CL 68:3

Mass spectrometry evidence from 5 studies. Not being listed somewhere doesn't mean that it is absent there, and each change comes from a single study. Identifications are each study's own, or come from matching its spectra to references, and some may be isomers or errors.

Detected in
CHO-K1 GS cells (Cricetulus griseus) — 1 study
CHO-K1 cells (Cricetulus griseus) — 1 study
CHO-S cells (Cricetulus griseus) — 1 study
CHO DG44 cells (Cricetulus griseus) — 1 study
CHO-DXB11 cells (Cricetulus griseus) — 1 study
skin fibroblasts (Homo sapiens) — 1 study
esophageal squamous cell carcinoma cells (Homo sapiens) — 1 study
C2C12 cells (Mus musculus) — 1 study
RAW264.7 cells (Mus musculus) — 1 study
cultured cells (Mycolicibacterium smegmatis) — 1 study